## Fecal metabolites in high versus low responders to metformin (negative-ion LC-MS)

Stool from people taking metformin was compared between those classed as high and those classed as low responders to the drug, using untargeted reverse-phase LC-MS in negative-ion mode. Metformin is the standard first-line oral drug for type 2 diabetes, and its effects are thought to depend partly on the gut microbiota. The two groups are different people, so diet and microbiome composition vary alongside drug response.

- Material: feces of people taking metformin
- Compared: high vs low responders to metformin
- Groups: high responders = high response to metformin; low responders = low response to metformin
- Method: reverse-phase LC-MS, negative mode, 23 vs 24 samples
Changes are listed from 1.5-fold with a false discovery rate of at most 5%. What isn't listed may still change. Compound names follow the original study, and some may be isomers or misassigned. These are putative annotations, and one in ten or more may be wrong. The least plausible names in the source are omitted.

Of 103 compounds compared, 11 were higher and 7 lower in “high responders” than in “low responders”.

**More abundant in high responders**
metabolite	fold	consistent_replicates	q
Enterolactone	6.3x	22/23	0.01
Val-Trp	6x	22/23	0.009
Leu-Trp	5x	22/23	0.009
Orotic acid	3.6x	21/23	0.01
Soyasapogenol B	3.1x	22/23	0.009
Tyr-Val	2.6x	20/23	0.02
Leu-Asp	2.5x	20/23	0.009
N-Acetylmuramic acid	2.3x	21/23	0.01
Val-Glu	2x	21/23	0.01
Lithocholic acid	1.9x	21/23	0.03
gamma-Glu-Ser	1.7x	18/23	0.05

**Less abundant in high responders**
compound	fold	consistent_replicates	q
Phenylacetylglutamine	8.1x	19/23	0.03
Genistein	5.5x	21/23	0.04
Guanosine	4.1x	21/23	0.01
Dihydroferulic acid	2.4x	21/23	0.05
Protocatechuic acid	2.2x	22/23	0.01
Glucuronic acid	2.2x	19/23	0.02
Indolelactic acid	1.7x	19/23	0.04

Several of the differing compounds come from diet or from microbial processing of plant foods, and they move in both directions: enterolactone is higher in high responders, while genistein, dihydroferulic acid and protocatechuic acid are lower. Phenylacetylglutamine, which derives from bacterial phenylalanine metabolism, is lower in high responders. This is an observational comparison between people, so the differences may reflect diet or microbiota that accompany response rather than its cause.